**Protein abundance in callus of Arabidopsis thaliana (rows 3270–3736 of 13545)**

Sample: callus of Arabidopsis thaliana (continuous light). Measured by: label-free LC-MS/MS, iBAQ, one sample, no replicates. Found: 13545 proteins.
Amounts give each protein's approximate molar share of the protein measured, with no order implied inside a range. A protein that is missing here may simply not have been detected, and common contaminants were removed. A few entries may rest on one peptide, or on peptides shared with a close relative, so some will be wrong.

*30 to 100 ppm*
Gene name	Accession	Protein
AAE17	F4KBF3	Probable acyl-activating enzyme 17, peroxisomal
AAK6	Q9FJI1	Adenylate kinase isoenzyme 6 homolog
AAPT1	O82567	Choline/ethanolaminephosphotransferase 1
AAPT2	O82568	Choline/ethanolaminephosphotransferase 2
ABC1	Q9SBB2	Protein ABC transporter 1, mitochondrial
ABCC1	Q9C8G9	ABC transporter C family member 1
ABCI7	Q9LQK7	Protein ABCI7, chloroplastic
ACA10	Q9SZR1	Calcium-transporting ATPase 10, plasma membrane-type
ACA7	O64806	Putative calcium-transporting ATPase 7, plasma membrane-type
ADT5	Q9FNJ8	Arogenate dehydratase 5, chloroplastic
AERO2	Q7X9I4	Endoplasmic reticulum oxidoreductin-2
AFPH2	Q9SV55	AFP homolog 2
AGD8	Q8H100	Probable ADP-ribosylation factor GTPase-activating protein AGD8
AHA11	Q9LV11	ATPase 11, plasma membrane-type
AIR9	F4IIU4	187-kDa microtubule-associated protein AIR9
AMT1-1	P54144	Ammonium transporter 1 member 1
AMY3	Q94A41	Alpha-amylase 3, chloroplastic
AN	O23702	C-terminal binding protein AN
AOC2	Q9LS02	Allene oxide cyclase 2, chloroplastic
APRF1	Q9LYK6	Protein ANTHESIS POMOTING FACTOR 1
APT5	Q9LFP0	Adenine phosphoribosyltransferase 5
APUM6	Q9C5E7	Pumilio homolog 6, chloroplastic
ARAC3	Q38912	Rac-like GTP-binding protein ARAC3
ARL8B	Q93Y31	ADP-ribosylation factor-like protein 8b
ASHR2	Q9ZUM9	Histone-lysine N-methyltransferase ASHR2
At1g03680	O48737	Thioredoxin M1, chloroplastic
At1g03760	AT1G03760	Prefoldin chaperone subunit family protein
At1g03900	Q681Q7	Uncharacterized protein At1g03900
At1g04970	Q9MAU5	Putative BPI/LBP family protein At1g04970
At1g05730	AT1G05730	FAM136A-like protein (DUF842)
At1g06900	F4HNU6	Nardilysin-like
At1g08220	AT1G08220	AT1G08220-like protein
At1g10310	Q9SY73	NADPH-dependent pterin aldehyde reductase
At1g11240	AT1G11240	Ribosomal RNA-processing protein 17
At1g15200	AT1G15200	Pinin/SDK/MemA protein domain-containing protein
At1g15480	Q9XI21	Pentatricopeptide repeat-containing protein At1g15480, mitochondrial
At1g15540	AT1G15540	2-oxoglutarate-dependent dioxygenase-like protein
At1g20880	AT1G20880	RNA-binding (RRM/RBD/RNP motifs) family protein
At1g21630	AT1G21630	Calcium-binding EF hand family protein
At1g21670	AT1G21670	(thale cress) hypothetical protein
At1g24267	AT1G24267	BZIP transcription factor, putative (DUF1664)
At1g26690	Q9LQY3	Transmembrane emp24 domain-containing protein p24delta9
At1g28540	AT1G28540	(thale cress) hypothetical protein
At1g29040	AT1G29040	50S ribosomal protein L34
At1g30240	AT1G30240	Uncharacterized protein At1g30240
At1g30880	AT1G30880	Uncharacterized protein
At1g36730	Q9C8F1	Probable eukaryotic translation initiation factor 5-1
At1g43860	AT1G43860	At1g43860
At1g45150	AT1G45150	Alpha-1,6-mannosyl-glycoprotein 2-beta-N-acetylglucosaminyltransferase
At1g47820	AT1G47820	(thale cress) hypothetical protein
At1g49140	Q9M9B4	NADH dehydrogenase [ubiquinone] 1 beta subcomplex subunit 10-A
At1g51560	AT1G51560	CREG-like beta-barrel domain-containing protein
At1g51730	AT1G51730	Ubiquitin-conjugating enzyme family protein
At1g52780	AT1G52780	RING-type E3 ubiquitin transferase
At1g56660	AT1G56660	Uncharacterized protein
At1g60770	O22714	Large ribosomal subunit protein mL101 (rPPR4)
At1g61900	Q8GUI4	Uncharacterized GPI-anchored protein At1g61900
AT1G61990	AT1G61990	
At1g67680	AT1G67680	Signal recognition particle subunit SRP72
At1g69510	AT1G69510	cAMP-regulated phosphoprotein 19-related protein
At1g70190	AT1G70190	F20P5.9 protein
At1g70650	AT1G70650	Uncharacterized protein
At1g71430	AT1G71430	Uncharacterized protein
At1g73240	AT1G73240	Nucleoporin protein Ndc1-Nup protein
At1g75560	AT1G75560	CCHC-type domain-containing protein
At1g75670	AT1G75670	DNA-directed RNA polymerase subunit
At1g76760	Q6NPF9	Thioredoxin Y1, chloroplastic
At1g77480	AT1G77480	Aspartic proteinase Asp1
At1g80270	Q9C977	Pentatricopeptide repeat-containing protein At1g80270, mitochondrial
AT1G80620	AT1G80620	
At2g01220	AT2G01220	Uncharacterized protein At2g01220
At2g01410	AT2G01410	NHL domain-containing protein
AT2G01710	AT2G01710	
At2g03640	AT2G03640	At2g03640
At2g04690	AT2G04690	Pyridoxamine 5'-phosphate oxidase family protein
At2g05790	AT2G05790	glucan endo-1,3-beta-D-glucosidase
At2g14835	AT2G14835	Expressed protein
At2g14880	AT2G14880	DM2 domain-containing protein
At2g15270	AT2G15270	PRKR-interacting protein 1
At2g16660	AT2G16660	(thale cress) hypothetical protein
At2g17340	Q949P3	Damage-control phosphatase At2g17340
At2g18330	AT2G18330	AAA-type ATPase family protein
At2g18360	AT2G18360	Alpha/beta-Hydrolases superfamily protein
At2g23820	AT2G23820	5'-deoxynucleotidase
At2g25270	AT2G25270	Uncharacterized protein At2g25270
At2g30720	AT2G30720	Uncharacterized protein At2g30720
At2g34160	O22969	Uncharacterized protein At2g34160
At2g34300	Q0WT31	Probable methyltransferase PMT25
At2g34930	AT2G34930	Disease resistance family protein / LRR family protein
At2g35900	AT2G35900	Mal d 1-associated protein
At2g37050	AT2G37050	Putative receptor-like protein kinase
At2g38430	AT2G38430	DUF7903 domain-containing protein
At2g39725	AT2G39725	(thale cress) hypothetical protein
At2g40730	AT2G40730	CTEXP
At2g41600	AT2G41600	Mitochondrial glycoprotein family protein
At2g42310	AT2G42310	Uncharacterized protein
At2g47380	O22912	Probable cytochrome c oxidase subunit 5C-1
At2g47680	O22243	DExH-box ATP-dependent RNA helicase DExH8
At2g47850	Q84W91	Zinc finger CCCH domain-containing protein 32
At3g02220	AT3G02220	Small acidic-like protein
At3g03060	AT3G03060	AAA+ ATPase domain-containing protein
At3g03150	AT3G03150	(thale cress) hypothetical protein
At3g04710	AT3G04710	(thale cress) hypothetical protein
At3g05230	Q9MA96	Signal peptidase complex subunit 3A
AT3G06670	AT3G06670	
At3g07090	AT3G07090	AT3G07090 protein
At3g07180	AT3G07180	GPI transamidase component PIG-S-like protein
At3g07568	AT3G07568	(thale cress) hypothetical protein
At3g10020	AT3G10020	Plant/protein
At3g12370	AT3G12370	Large ribosomal subunit protein uL10c
At3g13845	AT3G13845	(thale cress) hypothetical protein
At3g15020	Q9LKA3	Malate dehydrogenase 2, mitochondrial
At3g15810	Q9LVZ8	Protein LURP-one-related 12
At3g15980	Q8L828	Coatomer subunit beta'-3
At3g16230	AT3G16230	AT3G16230 protein
At3g17300	AT3G17300	(thale cress) hypothetical protein
At3g18760	AT3G18760	Translation elongation factor EF1B/ribosomal protein S6 family protein
At3g21215	AT3G21215	RRM domain-containing protein
At3g27950	Q9LII9	GDSL esterase/lipase At3g27950
At3g29075	AT3G29075	Glycine-rich protein
At3g44380	AT3G44380	Water stress and hypersensitive response domain-containing protein
At3g45620	AT3G45620	Transducin/WD40 repeat-like superfamily protein
At3g46220	Q9LX73	E3 UFM1-protein ligase 1 homolog
At3g47120	Q9SD61	Zinc finger CCCH domain-containing protein 42
AT3G49990	AT3G49990	
At3g51130	Q9SD33	PHAF1 protein At3g51130
At3g52390	AT3G52390	At3g52390
At3g52470	AT3G52470	(thale cress) hypothetical protein
At3g52920	AT3G52920	Uncharacterized protein At3g52920
At3g56120	Q93YU6	tRNA (guanine(37)-N(1))-methyltransferase 1
At3g57940	Q9M2Q4	RNA cytidine acetyltransferase 2
At3g58180	Q94JW0	Deoxyhypusine hydroxylase
AT3G59820	AT3G59820	
AT3G61980	AT3G61980	
At3g62010	AT3G62010	Metal ion-binding protein
At3g62140	AT3G62140	FAM192A/Fyv6 N-terminal domain-containing protein
At3g62280	Q6NLP7	GDSL esterase/lipase At3g62280
At3g62370	AT3G62370	AT3G62370 protein
At3g63260	AT3G63260	non-specific serine/threonine protein kinase
At4g00755	Q8LG03	F-box protein At4g00755
At4g01290	AT4G01290	Uncharacterized protein At4g01290
At4g02480	AT4G02480	Uncharacterized protein At4g02480
AT4G02720	AT4G02720	
At4g04180	AT4G04180	P-loop containing nucleoside triphosphate hydrolases superfamily protein
At4g04940	AT4G04940	Transducin family protein / WD-40 repeat family protein
At4g13720	Q8L968	Inosine triphosphate pyrophosphatase
AT4G16060	AT4G16060	
At4g16765	AT4G16765	2-oxoglutarate (2OG) and Fe(II)-dependent oxygenase superfamily protein
At4g18465	F4JRJ6	Probable pre-mRNA-splicing factor ATP-dependent RNA helicase DEAH9
At4g18905	AT4G18905	Transducin/WD40 repeat-like superfamily protein
At4g20930	Q9SUC0	Probable 3-hydroxyisobutyrate dehydrogenase, mitochondrial
At4g23760	AT4G23760	CHCH domain-containing protein
At4g24350	AT4G24350	Phosphorylase superfamily protein
At4g26310	AT4G26310	Elongation factor P (EF-P) family protein
At4g27350	AT4G27350	Membrane lipoprotein lipid attachment site-like protein, putative (DUF1223)
At4g29360	Q8VYE5	Glucan endo-1,3-beta-glucosidase 12
At4g30600	AT4G30600	AT4g30600/F17I23_60
AT4G30996	AT4G30996	
At4g31460	AT4G31460	Large ribosomal subunit protein bL28m
At4g32930	AT4G32930	Uncharacterized protein
At4g34150	AT4G34150	At4g34150
At4g35360	AT4G35360	Pantothenate kinase
At4g37660	AT4G37660	AT4g37660/F19F18_150
AT4G38810	AT4G38810	
At5g01750	Q9LZX1	Protein LURP-one-related 15
At5g03700	Q9LZR8	PAN domain-containing protein At5g03700
At5g04710	AT5G04710	aspartyl aminopeptidase
AT5G05500	AT5G05500	
At5g06110	AT5G06110	Cell division related protein-like
At5g06120	AT5G06120	ARM repeat superfamily protein
At5g08420	AT5G08420	KRR1 small subunit processome component
At5g10460	AT5G10460	At5g10460
At5g10950	AT5G10950	Tudor/PWWP/MBT superfamily protein
At5g11340	AT5G11340	Acyl-CoA N-acyltransferases (NAT) superfamily protein
At5g12110	Q84WM9	Elongation factor 1-beta 1
At5g14050	Q9FMU5	U3 small nucleolar RNA-associated protein 18 homolog
At5g15270	AT5G15270	RNA-binding KH domain-containing protein
At5g15610	AT5G15610	Uncharacterized protein At5g15610
At5g16060	AT5G16060	COX assembly mitochondrial protein
AT5G17440	AT5G17440	
At5g18420	AT5G18420	CCR4-NOT transcription complex subunit 11
At5g18550	Q6NPN3	Zinc finger CCCH domain-containing protein 58
At5g19050	AT5G19050	Uncharacterized protein
At5g19680	Q84WJ9	Protein phosphatase 1 regulatory inhibitor subunit PPP1R7 homolog
At5g20200	AT5G20200	Nucleoporin-like protein
At5g22320	AT5G22320	Leucine-rich repeat (LRR) family protein
AT5G23200	AT5G23200	
At5g23575	AT5G23575	Uncharacterized protein At5g23575
At5g24690	AT5G24690	Uncharacterized protein At5g24690
At5g25940	AT5G25940	Nodulin-like protein
At5g37475	AT5G37475	Eukaryotic translation initiation factor 3 subunit J
At5g38840	AT5G38840	FHA domain-containing protein
At5g39180	Q9FL89	Germin-like protein subfamily 1 member 19
AT5G39600	AT5G39600	
At5g40000	F4KFX5	AAA-ATPase At5g40000
At5g41770	AT5G41770	Crooked neck protein, putative / cell cycle protein
At5g42770	AT5G42770	(thale cress) hypothetical protein
At5g43910	AT5G43910	PfkB-like carbohydrate kinase family protein
AT5G44020	AT5G44020	
At5g48020	AT5G48020	2-oxoglutarate (2OG) and Fe(II)-dependent oxygenase superfamily protein
AT5G48240	AT5G48240	
At5g48335	AT5G48335	At5g48335
At5g49980	Q9LTX2	Transport inhibitor response 1-like protein
AT5G51410	AT5G51410	
AT5G54100	AT5G54100	
At5g55050	Q9FIA1	GDSL esterase/lipase At5g55050
At5g56380	Q9FM93	FBD-associated F-box protein At5g56380
At5g56590	Q9FJU9	Glucan endo-1,3-beta-glucosidase 13
At5g57370	AT5G57370	U4/U6.U5 small nuclear ribonucleoprotein 27kDa protein domain-containing protein
At5g58110	AT5G58110	AT5g58110/k21l19_90
AT5G58210	AT5G58210	
AT5G58740	AT5G58740	
At5g60460	AT5G60460	Protein transport protein Sec61 subunit beta
At5g61970	AT5G61970	Signal recognition particle subunit SRP68
At5g62340	AT5G62340	(thale cress) hypothetical protein
At5g63440	Q8GWQ6	UPF0235 protein At5g63440
At5g64030	Q8L7V3	Probable methyltransferase PMT26
ATP23	Q9SRP6	Mitochondrial inner membrane protease ATP23
ATR2	Q9SUM3	NADPH--cytochrome P450 reductase 2
BFRUCT3	Q43348	Acid beta-fructofuranosidase 3, vacuolar
BGLU16	Q9M1D0	Beta-glucosidase 16
BGLU26	O64883	Beta-glucosidase 26, peroxisomal
BGLU42	Q9FIW4	Beta-glucosidase 42
BIM2	Q9CAA4	Transcription factor BIM2
BON2	Q5S1W2	Protein BONZAI 2
BT1	Q9SUV1	Adenine nucleotide transporter BT1, chloroplastic/mitochondrial
BZIP16	Q501B2	bZIP transcription factor 16
CBSCBS2	Q9CAR3	SNF1-related protein kinase regulatory subunit gamma-1-like
CCR4-2	Q9M2F8	Carbon catabolite repressor protein 4 homolog 2
CHR11	Q8RWY3	ISWI chromatin-remodeling complex ATPase CHR11
CID11	Q9LPI5	Polyadenylate-binding protein-interacting protein 11
CKA3	O64817	Casein kinase II subunit alpha-3
CLPT1	Q93WL3	ATP-dependent Clp protease ATP-binding subunit CLPT1, chloroplastic
CNX3	Q39056	Cyclic pyranopterin monophosphate synthase, mitochondrial
COG5	Q9C9V9	Conserved oligomeric Golgi complex subunit 5
CP2	P0DO23	2-oxoglutarate and iron-dependent oxygenase domain-containing protein CP2
CP29B	Q9ZUU4	RNA-binding protein CP29B, chloroplastic
CPN10-1	Q9M1C2	10 kDa chaperonin 1, chloroplastic
CRRSP55	Q9LV60	Cysteine-rich repeat secretory protein 55
CRWN2	Q9SAF6	Protein CROWDED NUCLEI 2
CRWN3	Q9CA42	Protein CROWDED NUCLEI 3
CSU1	Q9SY88	E3 ubiquitin-protein ligase CSU1
CSY1	Q9LXS7	Citrate synthase 1, peroxisomal
CTN	F4I2J8	Splicing factor Cactin
CUTA	P93009	Protein CutA, chloroplastic
CXE18	Q9LT10	Probable carboxylesterase 18
CYP21-1	O49605	Peptidyl-prolyl cis-trans isomerase CYP21-1
CYP59	Q6Q151	Peptidyl-prolyl cis-trans isomerase CYP59
CYP65	Q9FJX0	Peptidyl-prolyl cis-trans isomerase CYP65
CYP74A	Q96242	Allene oxide synthase, chloroplastic
CYP81F4	Q9SZU1	Cytochrome P450 81F4
DAAT	Q8L493	D-amino-acid transaminase, chloroplastic
DCI1	Q9FHR8	Delta(3,5)-Delta(2,4)-dienoyl-CoA isomerase, peroxisomal
DDB1B	O49552	DNA damage-binding protein 1b
DDL	Q8W4D8	FHA domain-containing protein DDL
DEX1	F4IYM4	Protein DEFECTIVE IN EXINE FORMATION 1
DGK3	Q8VZG1	Diacylglycerol kinase 3
DHAR3	Q8LE52	Glutathione S-transferase DHAR3, chloroplastic
DIT1	Q9LXV3	Dicarboxylate transporter 1, chloroplastic
DLO1	Q9ZSA8	Protein DMR6-LIKE OXYGENASE 1
DOF4.1	Q9M161	Dof zinc finger protein DOF4.1
DRMH1	P93017	Dormancy-associated protein homolog 1
DSP4	Q9FEB5	Phosphoglucan phosphatase DSP4, chloroplastic
DTX47	Q945F0	Protein DETOXIFICATION 47, chloroplastic
DXO1	Q8RY73	NAD-capped RNA hydrolase DXO1
DXR	Q9XFS9	1-deoxy-D-xylulose 5-phosphate reductoisomerase, chloroplastic
ELP1	Q9FNA4	Elongator complex protein 1
ELP2	F4I1S7	Elongator complex protein 2
EMB2768	Q9M876	Tyrosine--tRNA ligase, chloroplastic/mitochondrial
ENGASE1	F4JZC2	Cytosolic endo-beta-N-acetylglucosaminidase 1
EXA1	Q9FMM3	Protein ESSENTIAL FOR POTEXVIRUS ACCUMULATION 1
EXO84B	Q9LTB0	Exocyst complex component EXO84B
FAX6	Q9LJU6	Protein FATTY ACID EXPORT 6
FCLY	P57681	Farnesylcysteine lyase
FER	Q9SCZ4	Receptor-like protein kinase FERONIA
FLA18	Q93W32	Fasciclin-like arabinogalactan protein 18
FOLB2	Q9FM54	Dihydroneopterin aldolase 2
FTSH1	Q39102	ATP-dependent zinc metalloprotease FTSH 1, chloroplastic
FTSH10	Q8VZI8	ATP-dependent zinc metalloprotease FTSH 10, mitochondrial
GASA4	P46690	Gibberellin-regulated protein 4
GASA7	O82328	Gibberellin-regulated protein 7
GAUT1	Q9LE59	Polygalacturonate 4-alpha-galacturonosyltransferase
GBF1	P42774	G-box-binding factor 1
GET3B	A1L4Y1	ATPase GET3B
GET3C	Q5XF80	ATPase GET3C
GGH1	Q9SYL6	Gamma-glutamyl hydrolase 1
GLN1-5	Q8GXW5	Glutamine synthetase cytosolic isozyme 1-5
GMII	Q9LFR0	Alpha-mannosidase 2
GPA1	P18064	Guanine nucleotide-binding protein alpha-1 subunit
GPX5	Q9LYB4	Probable glutathione peroxidase 5
GRXS16	Q8H7F6	Bifunctional monothiol glutaredoxin-S16, chloroplastic
GSTT1	Q9ZRT5	Glutathione S-transferase T1
GULLO3	Q9LYD8	L-gulonolactone oxidase 3
HDA5	Q8RX28	Histone deacetylase 5
HIPP25	O49613	Heavy metal-associated isoprenylated plant protein 25
HISN3	O82782	1-(5-phosphoribosyl)-5-[(5-phosphoribosylamino)methylideneamino] imidazole-4-carboxamide isomerase HISN3, chloroplastic
HMGCL	O81027	Hydroxymethylglutaryl-CoA lyase, mitochondrial
HNL	Q9LFT6	Alpha-hydroxynitrile lyase
HSP70-8	Q9SKY8	Heat shock 70 kDa protein 8
HSP90-4	O03986	Heat shock protein 90-4
HYH	Q8W191	Transcription factor HY5-like
ILL1	P54969	IAA-amino acid hydrolase ILR1-like 1
IPK	Q8H1F7	Isopentenyl phosphate kinase
IPK2a	Q9LY23	Inositol polyphosphate multikinase alpha
IQM3	Q9LFA4	IQ domain-containing protein IQM3
IWS1	F4ICK8	Protein IWS1 homolog 1
JAL12	Q0WMR0	Jacalin-related lectin 12
JMJ14	Q8GUI6	Lysine-specific demethylase JMJ14
JMJ30	Q8RWR1	Lysine-specific demethylase JMJ30
KDSA2	Q6NQL4	2-dehydro-3-deoxyphosphooctonate aldolase 2
KIN13B	Q940Y8	Kinesin-like protein KIN-13B
KPHMT2	Q9M315	3-methyl-2-oxobutanoate hydroxymethyltransferase 2, mitochondrial
KU80	Q9FQ09	ATP-dependent DNA helicase 2 subunit KU80
LAP3	Q8RX72	Leucine aminopeptidase 3, chloroplastic
LESV	Q5EAH9	Protein LIKE EARLY STARVATION, chloroplastic
LIP5	Q9SZ15	Protein HOMOLOG OF MAMMALIAN LYST-INTERACTING PROTEIN 5
LRP1	Q94CK9	Protein LATERAL ROOT PRIMORDIUM 1
LRX2	O48809	Leucine-rich repeat extensin-like protein 2
LSG1-2	Q9SJF1	GTPase LSG1-2
LSM5	Q9FKB0	Sm-like protein LSM5
LUH	O48847	Transcriptional corepressor LEUNIG_HOMOLOG
MBD4	Q9LYB9	Methyl-CpG-binding domain-containing protein 4
MBS2	Q9FFD8	Protein METHYLENE BLUE SENSITIVITY 2
MDAR4	Q9LK94	Monodehydroascorbate reductase 4, peroxisomal
MED18	Q9SJZ6	Mediator of RNA polymerase II transcription subunit 18
MIA40	Q8GYJ4	Mitochondrial intermembrane space import and assembly protein 40 homolog
MLP329	Q9ZVF2	MLP-like protein 329
MNS1	Q9C512	Mannosyl-oligosaccharide 1,2-alpha-mannosidase MNS1
MNS3	Q93Y37	Mannosyl-oligosaccharide 1,2-alpha-mannosidase MNS3
MOS2	Q9C801	Protein MOS2
MRE11	Q9XGM2	Double-strand break repair protein MRE11
MSI3	O22469	WD-40 repeat-containing protein MSI3
MSL6	Q9SYM1	Mechanosensitive ion channel protein 6
MSRB2	Q9C5C8	Peptide methionine sulfoxide reductase B2, chloroplastic
NAC081	Q9C598	Protein ATAF2
NAGLU	Q9FNA3	Alpha-N-acetylglucosaminidase
ND2	O05000	NADH-ubiquinone oxidoreductase chain 2
NDB1	Q1JPL4	External alternative NAD(P)H-ubiquinone oxidoreductase B1, mitochondrial
NDC1	Q8GXR9	Alternative NAD(P)H-ubiquinone oxidoreductase C1, chloroplastic/mitochondrial
NF-YC11	AT3G12480	
NIC1	Q8S8F9	Nicotinamidase 1
NIP1-2	Q8LFP7	Aquaporin NIP1-2
NLE1	Q9FLX9	Notchless protein homolog
NOC2	Q9ZPV5	Nucleolar complex-associated protein 2
NPSN13	Q9LRP1	Novel plant SNARE 13
NSRA	A1A6K6	Nuclear speckle RNA-binding protein A
NUG2	Q9C923	Nuclear/nucleolar GTPase 2
NUP107	Q8L748	Nuclear pore complex protein NUP107
NUP54	Q8GYF7	Nuclear pore complex protein NUP54
OSCA1.8	Q9FVQ5	Hyperosmolality-gated Ca2+ permeable channel 1.8
P23-2	Q6ID70	Co-chaperone protein p23-2
PA200	F4JC97	Proteasome activator subunit 4
PAE5	Q9SR22	Pectin acetylesterase 5
PAP12	Q38924	Fe(3+)-Zn(2+) purple acid phosphatase 12
PAP22	Q8S340	Purple acid phosphatase 22
PAS2	Q8VZB2	Very-long-chain (3R)-3-hydroxyacyl-CoA dehydratase PASTICCINO 2
PBE2	Q9LIP2	Proteasome subunit beta type-5-B
PBL11	P43293	Probable serine/threonine-protein kinase PBL11
PDF2.3	Q9ZUL7	Defensin-like protein 1
PDIL1-5	A3KPF5	Protein disulfide isomerase-like 1-5
PDX2	Q8LAD0	Probable pyridoxal 5'-phosphate synthase subunit PDX2
PEP	Q9SZH4	RNA-binding KH domain-containing protein PEPPER
PER3	O23044	Peroxidase 3
PER35	Q96510	Peroxidase 35
PER47	Q9SZB9	Peroxidase 47
PER7	Q9SY33	Peroxidase 7
PEX7	Q9XF57	Peroxisome biogenesis protein 7
PFP-BETA2	F4JGR5	Pyrophosphate--fructose 6-phosphate 1-phosphotransferase subunit beta 2
PGM	Q8GY96	Phosphoglycerate mutase-like protein
PHF1	Q8GYE0	SEC12-like protein 1
PIP1-1	P61837	Aquaporin PIP1-1
PIP2-5	Q9SV31	Probable aquaporin PIP2-5
PMDH2	Q9ZP05	Malate dehydrogenase 2, peroxisomal
PME31	Q9LVQ0	Pectinesterase 31
PNP2	Q9S7G6	Polyribonucleotide nucleotidyltransferase 2, mitochondrial
PP2AB1	Q38821	Serine/threonine protein phosphatase 2A 55 kDa regulatory subunit B alpha isoform
PP7	Q9FN02	Serine/threonine-protein phosphatase 7
PPAN	Q9ASU7	Peter Pan-like protein
PPX1	P48529	Serine/threonine-protein phosphatase PP-X isozyme 1
PRMT3	Q0WVD6	Probable protein arginine N-methyltransferase 3
PRP40A	B6EUA9	Pre-mRNA-processing protein 40A
PSAT2	Q9SHP0	Phosphoserine aminotransferase 2, chloroplastic
PWP2	Q8VYZ5	Periodic tryptophan protein 2
QCT	Q84WV9	Glutaminyl-peptide cyclotransferase
RABA1A	P28185	Ras-related protein RABA1a
RABE1D	Q9LZD4	Ras-related protein RABE1d
RABG3C	Q9LW76	Ras-related protein RABG3c
RECA	Q39199	DNA repair protein recA homolog 1, chloroplastic
REIL2	Q9ZQ18	Cytoplasmic 60S subunit biogenesis factor REI1 homolog 2
REP	Q8LLD4	Rab escort protein 1
RFC1	Q9C587	Replication factor C subunit 1
RFS6	Q8RX87	Probable galactinol--sucrose galactosyltransferase 6
RH27	Q9SB89	DEAD-box ATP-dependent RNA helicase 27
RH30	Q8W4R3	DEAD-box ATP-dependent RNA helicase 30
RIBA2	Q6NLQ7	Monofunctional riboflavin biosynthesis protein RIBA 2, chloroplastic
RMD5	Q9T075	Protein RMD5 homolog
RNS1	P42813	Ribonuclease 1
RPL18AD	Q8L7K0	Large ribosomal subunit protein eL20w
RPL2-C	Q8VZU4	Large ribosomal subunit protein uL2my, C-terminal part
RPN3B	Q9LQR8	26S proteasome non-ATPase regulatory subunit 3 homolog B
RPS15AE	Q9M0E0	Small ribosomal subunit protein uS8my
RPS16-2	Q9LTS6	Small ribosomal subunit protein bS16m/bS16c
RRP6L2	A9LLI7	Protein RRP6-like 2
RS2Z32	Q9FYB7	Serine/arginine-rich splicing factor RS2Z32
RS2Z33	Q8VYA5	Serine/arginine-rich splicing factor RS2Z33
RS31	P92964	Serine/arginine-rich splicing factor RS31
RZ1B	O22703	Glycine-rich RNA-binding protein RZ1B
SAE1A	Q8VY78	SUMO-activating enzyme subunit 1A
SBE2.2	Q9LZS3	1,4-alpha-glucan-branching enzyme 2-2, chloroplastic/amyloplastic
SBT1.5	Q9LUM3	Subtilisin-like protease SBT1.5
SCL5	Q8H125	Scarecrow-like protein 5
SDHAF2	Q9FI44	Succinate dehydrogenase assembly factor 2, mitochondrial
SDN3	Q8RXK2	Small RNA degrading nuclease 3
SDR4	F4J2Z7	Short-chain dehydrogenase reductase 4
SEC10a	X5JA13	Exocyst complex component SEC10a
SEC15B	F4JHH5	Exocyst complex component SEC15B
SEC23D	Q9ZQH3	Protein transport protein SEC23 D
SEC24C	Q9M081	Protein transport protein SEC24 C
SEC5A	Q8S3U9	Exocyst complex component SEC5A
SEC6	Q94AI6	Exocyst complex component SEC6
SLP2	Q944L7	Shewanella-like protein phosphatase 2
SMT3	Q94JS4	24-methylenesterol C-methyltransferase 3
SNX1	Q9FG38	Sorting nexin 1
SR30	Q9XFR5	Serine/arginine-rich splicing factor SR30
SRPP	O81417	Protein SEED AND ROOT HAIR PROTECTIVE PROTEIN
SSL6	Q9SD05	Protein STRICTOSIDINE SYNTHASE-LIKE 6
STP1	P23586	Sugar transport protein 1
SUC4	Q9FE59	Sucrose transport protein SUC4
SUMO2	Q9FLP6	Small ubiquitin-related modifier 2
SVP	Q9FVC1	MADS-box protein SVP
SYNC3	Q9SSK1	Asparagine--tRNA ligase, cytoplasmic 3
SYP132	Q8VZU2	Syntaxin-132
TFCA	O04350	Tubulin-folding cofactor A
TGD5	Q8VY77	Protein TRIGALACTOSYLDIACYLGLYCEROL 5, chloroplastic
THO3	Q9FKT5	THO complex subunit 3
THO6	Q8L4M1	THO complex subunit 6
THY-1	Q05762	Bifunctional dihydrofolate reductase-thymidylate synthase 1
TIM21	Q1G3L1	Probable mitochondrial import inner membrane translocase subunit TIM21
TIP41L	Q8VXY4	TIP41-like protein
TMN2	Q940S0	Transmembrane 9 superfamily member 2
TOL6	O80910	TOM1-like protein 6
TOL9	Q8L860	TOM1-like protein 9
TOM20-3	P82874	Mitochondrial import receptor subunit TOM20-3
TPR1	AT4G30480	
TPS11	Q9ZV48	Probable alpha,alpha-trehalose-phosphate synthase [UDP-forming] 11
TPS8	Q0WUI9	Probable alpha,alpha-trehalose-phosphate synthase [UDP-forming] 8
TRX1	P29448	Thioredoxin H1
TTM3	Q9SIY3	Triphosphate tunnel metalloenzyme 3
UBL5	Q9FGZ9	Ubiquitin-like protein 5
UBP24	Q9FPS3	Ubiquitin carboxyl-terminal hydrolase 24
UGGT	Q0WL80	UDP-glucose:glycoprotein glucosyltransferase
UKL1	Q9FKS0	Uridine/cytidine kinase UKL1, chloroplastic
ULP1A	Q8GYL3	Ubiquitin-like-specific protease 1A
URH1	Q9SJM7	Uridine nucleosidase 1
VCC	Q9ZV57	Protein VASCULATURE COMPLEXITY AND CONNECTIVITY
VHA-a2	Q9SJT7	V-type proton ATPase subunit a2
VPS11	Q9SJ40	Vacuolar protein-sorting-associated protein 11 homolog
VPS18	F4IDS7	Vacuolar sorting protein 18
VPS51	Q0WQ75	Vacuolar protein sorting-associated protein 51 homolog
WAP	O64584	WPP domain-associated protein
WAV2	Q8RXP6	Alpha/beta hydrolase domain-containing protein WAV2
WAVH2	Q0WQX9	Probable E3 ubiquitin-protein ligase WAVH2
WRKY1	Q9SI37	WRKY transcription factor 1
WRKY23	O22900	WRKY transcription factor 23
XCT	Q8H110	Protein XAP5 CIRCADIAN TIMEKEEPER
XRN4	Q9FQ04	5'-3' exoribonuclease 4
ZDS1	Q38893	Zeta-carotene desaturase, chloroplastic/chromoplastic